## Metabolite differences between fourth-stage and third-stage Anisakis simplex larvae (positive-mode LC-MS)

Third-stage (L3) larvae of Anisakis simplex live in fish. After a cetacean eats an infected fish, the larvae develop into fourth-stage (L4) larvae in the cetacean's stomach. This comparison sets L4 larvae from striped dolphin against L3 larvae from hake. Whole larvae were extracted with cold aqueous methanol and profiled by reverse-phase LC-MS in positive ion mode.

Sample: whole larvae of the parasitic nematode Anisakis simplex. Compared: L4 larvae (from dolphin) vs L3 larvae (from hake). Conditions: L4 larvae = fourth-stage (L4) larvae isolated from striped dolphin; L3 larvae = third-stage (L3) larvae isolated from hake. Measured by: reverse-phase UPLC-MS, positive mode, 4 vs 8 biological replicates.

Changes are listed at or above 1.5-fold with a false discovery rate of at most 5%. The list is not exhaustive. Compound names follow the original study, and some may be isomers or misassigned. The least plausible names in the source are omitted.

Of 42 compounds tested, 5 were higher and 17 lower in “L4 larvae” than in “L3 larvae”.

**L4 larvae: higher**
LPE 18:1: 4.6x; Adenine: 3.6x; LPE 16:0: 3.2x; Inosine: 2.2x; Pantothenic acid: 1.8x.

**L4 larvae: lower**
Arginine: 74x; Adenosine: 21x; Tyrosine: 19x; Glutamic acid: 18x; Methionine: 8.3x; Uracil: 8.2x; Nicotinamide: 6x; Linoleic acid: 5.5x; Histidine: 4.3x; Leucine: 2.9x; FA 20:2: 2.6x; Phenylalanine: 2.3x; Malic acid: 2x.
Tryptophan: 2x; 2-Aminoadipic acid: 1.8x; EPA: 1.6x; Proline: 1.6x.

Relative to L3, L4 larvae have markedly less free arginine, adenosine, tyrosine and glutamic acid, and also less nicotinamide. Lysophosphatidylethanolamines and adenine are higher. Stage and host are inseparable in this design: the L3 larvae came from a fish and the L4 larvae from a dolphin, so host environment may contribute.